== Metabolites detected by GC-MS in serum of germ-free and defined-microbiota mice on a high-fat diet ==

Serum was taken from female C57BL/6J mice that were either germ-free or colonized with Oligo-MM12, a defined community of twelve mouse gut bacterial strains, after eight weeks on a high-fat diet. The study asked how gut microbes shape systemic metabolism and bone remodelling during diet-induced obesity. Small molecules were extracted with cold ethanol-water, chemically derivatized, and identified by gas chromatography-mass spectrometry against a spectral and retention-index library.

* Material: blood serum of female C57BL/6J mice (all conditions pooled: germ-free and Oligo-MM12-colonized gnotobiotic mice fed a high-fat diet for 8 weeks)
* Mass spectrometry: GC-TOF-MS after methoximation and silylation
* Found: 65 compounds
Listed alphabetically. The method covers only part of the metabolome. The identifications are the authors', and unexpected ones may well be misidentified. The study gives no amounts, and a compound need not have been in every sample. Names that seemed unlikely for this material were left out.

* 1,5-Anhydroglucitol
* 2-Aminoadipic acid
* 2-Hydroxybutyric acid
* 2-Oxoglutaric acid
* 3-Hydroxybutyric acid
* 4-Hydroxybutyric acid
* Alanine
* Allantoic acid
* alpha-Tocopherol
* Aminomalonic acid
* Arabitol
* Arachidonic acid
* Asparagine
* Aspartic acid
* Cholesterol
* Citric acid
* Creatinine
* Docosahexaenoic acid
* Erythritol
* Fructose
* Fumaric acid
* Galactitol
* Galacturonic acid
* Glucose
* Glutamic acid
* Glutamine
* Glutaric acid
* Glyceric acid
* Glycerol
* Glycerol 1-phosphate
* Glycine
* Glycolic acid
* Isoleucine
* Lactic acid
* Leucine
* Linoleic acid
* Lysine
* Malic acid
* Methionine
* Methylamine
* Myristic acid
* N-Acetylmannosamine
* Oleic acid
* Ornithine
* Palmitic acid
* Palmitoleic acid
* Phenylalanine
* Phosphate
* Proline
* Pyroglutamic acid
* Pyruvic acid
* Ribose
* Serine
* Stearic acid
* Succinic acid
* Taurine
* Threonic acid
* Threonine
* Tryptophan
* Tyrosine
* Uracil
* Urea
* Uric acid
* Uridine
* Valine

The detected compounds are mostly small polar metabolites: amino acids, organic acids of the citric acid cycle, ketone bodies, sugars and sugar alcohols, free fatty acids, cholesterol and purine and pyrimidine breakdown products such as uric acid, allantoic acid and uracil. Derivatization-based gas chromatography favours such volatile-when-silylated compounds, so intact complex lipids such as phospholipids and triglycerides are outside its reach. Several of the sugar alcohols and uronic acids, such as arabitol, erythritol and galacturonic acid, may partly come from the diet.